== 12-OPDA ==

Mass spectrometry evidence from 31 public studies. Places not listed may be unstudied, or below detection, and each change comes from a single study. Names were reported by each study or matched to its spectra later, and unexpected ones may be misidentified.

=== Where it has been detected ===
• leaf (Arabidopsis thaliana) | 3 studies
• leaf (Arabidopsis thaliana with Pseudomonas syringae) | 2 studies
• needle (Cryptomeria fortunei) | 2 studies
• root (Glycine max) | 2 studies
• leaf (Triticum aestivum) | 2 studies
• leaf (Arabidopsis thaliana with Botrytis cinerea) | 1 study
• whole plant (Arabidopsis thaliana) | 1 study
• leaf (Arachis hypogaea) | 1 study
• inflorescence (Cannabis sativa) | 1 study
• root (Cucurbita pepo) | 1 study
• bulbil (Dioscorea polystachya) | 1 study
• fruit (Fragaria × ananassa) | 1 study
• hypocotyl (Glycine max with Rhizoctonia solani) | 1 study
• leaf (Glycine max) | 1 study
• seed (Glycine max) | 1 study
• stem (Glycine max) | 1 study
• leaf (Kandelia obovata) | 1 study
• shoot (Lavandula angustifolia) | 1 study
• root (Medicago sativa) | 1 study
• leaf (Nicotiana benthamiana) | 1 study
• leaf (Nicotiana tabacum) | 1 study
• developing grain (Oryza sativa) | 1 study
• leaf (Oryza sativa) | 1 study
• leaf sheath (Oryza sativa) | 1 study
• leaf (Osmanthus fragrans) | 1 study
• phloem (Populus deltoides) | 1 study
• fruit (Solanum lycopersicum) | 1 study
• leaf (Solanum lycopersicum) | 1 study
• leaf (Solanum tuberosum) | 1 study
• root (Sorghum bicolor) | 1 study
• leaf (Zea mays) | 1 study
• rhizosphere soil (microbial community with Solanum lycopersicum) | 1 study
• rhizosphere soil (microbial community with Solanum lycopersicum with Ralstonia solanacearum) | 1 study

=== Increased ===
• ino80 mutant vs wild type, 0 h after inoculation [leaves of 5-6-week-old Arabidopsis thaliana plants]: 1.6× (n=6)
• virulent Psm ES4326 vs mock infiltration (48 h), local leaves [infiltrated local rosette leaves of 4-5-week-old Arabidopsis thaliana Col-0 plants]: 2.8× (n=6)
• OsPep3 (10 µM, 24 h) vs mock, in wild type [leaf sheaths of 1-month-old Oryza sativa japonica cv. Zhonghua 11 plants]: 4.1× (n=5)
• Asian longhorned beetle adult feeding (48 h) vs no beetles [stem phloem of Populus deltoides 'Shalinyang' poplar trees]: 14× (n=3)
• Ralstonia solanacearum inoculated vs uninoculated, both at 25 °C [rhizosphere soil of tomato (Solanum lycopersicum) plants]: 6× (n=6)
• Ralstonia solanacearum inoculated vs uninoculated, both at 35 °C [rhizosphere soil of tomato (Solanum lycopersicum) plants]: 4× (n=6)
• hydrogen-rich water vs water, both with 200 mM NaCl (1 day) [roots of Cucurbita pepo cv. Xinhu 105 seedlings]: 2.2× (n=3)

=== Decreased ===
• maturation stage (about 175-180 days) vs expansion stage (115 days) [bulbils of field-grown Tiegun yam (Dioscorea polystachya)]: 2.4× (n=6)
• elevated temperature vs ambient, superior spikelets at 15 days after flowering [dehulled developing grains from superior spikelets of field-grown rice]: 1.7× (n=6)
• elevated temperature vs ambient, 15 days after flowering [leaves of field-grown rice during grain filling]: 1.8× (n=6)
• elevated temperature vs ambient, 30 days after flowering [leaves of field-grown rice during grain filling]: 2.1× (n=6)
• 30 vs 15 days after flowering, ambient temperature [leaves of field-grown rice during grain filling]: 1.6× (n=6)
• avirulent Psm avrRpm1 vs mock infiltration (48 h), local leaves [infiltrated local rosette leaves of 4-5-week-old Arabidopsis thaliana Col-0 plants]: 4× (n=6)
• 200 mM NaCl vs water (1 day) [roots of Cucurbita pepo cv. Xinhu 105 seedlings]: 4.2× (n=3)
• 5 d rewatering after drought vs drought, cultivar Ganon 3 [roots of alfalfa (Medicago sativa) seedlings]: 3.3× (n=6)
• high-protein low-oil substitution line vs Suinong14 [seeds of Glycine max at early maturity (70 days)]: 1.6× (n=5)
• low-protein high-oil substitution line vs Suinong14 [seeds of Glycine max at early maturity (70 days)]: 2.2× (n=6)